== Negative-mode metabolites in hemolymph of germ-free willow leaf beetle (Plagiodera versicolora) larvae ==

Plagiodera versicolora, the willow leaf beetle, feeds on willow leaves. Germ-free third-instar larvae were reared without gut bacteria. Their hemolymph, collected by cutting a leg and pooled from many larvae per sample, was profiled by untargeted reverse-phase LC-MS in negative ionization mode.

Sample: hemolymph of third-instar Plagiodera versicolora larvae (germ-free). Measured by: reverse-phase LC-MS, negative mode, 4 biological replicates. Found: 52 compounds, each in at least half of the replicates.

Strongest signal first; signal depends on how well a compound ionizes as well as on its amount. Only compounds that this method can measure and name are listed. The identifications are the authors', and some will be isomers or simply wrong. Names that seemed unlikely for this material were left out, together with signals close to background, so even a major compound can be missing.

Citric acid; Isocitric acid; Inosine; Adenine; Malic acid; Phosphoethanolamine; Xanthine; Uridine; Pyrophosphate; Glutathione disulfide; Guanosine; Glutamine; Phenylalanine; Glutamic acid; Tryptophan; Glu-Leu; Glucose.
Sedoheptulose 7-phosphate; Asparagine; Ribose 1-phosphate; N-Acetylglucosamine 6-phosphate; Arginine; Glu-Phe; Deoxyinosine; 2-Hydroxyisocaproic acid; Sorbitol; Glycerol 3-phosphate; Galactose 1-phosphate; Fumaric acid; Xanthosine; Asp-Glu; Riboflavin; 4'-Phosphopantothenic acid; Ala-Ile.
Aspartic acid; UMP; LPI 16:0; Uric acid: found in 3 of 4; LPE 18:3: found in 2 of 4; N6-Acetyllysine; 2-Hydroxy-3-methylpentanoic acid; Gly-Leu; Protocatechuic acid; 2-Hydroxy-3-methylbutyric acid; Xanthopterin; 5-Hydroxytryptophan; 4-Hydroxycinnamic acid; Kynurenine; Ala-Val; GMP; Gly-Phe.
Leu-Phe: found in 3 of 4.

Citric and isocitric acid give by far the strongest signals. Purine and pyrimidine nucleosides and bases such as inosine, adenine, xanthine, uridine and guanosine also rank near the top, alongside phosphoethanolamine and several free amino acids.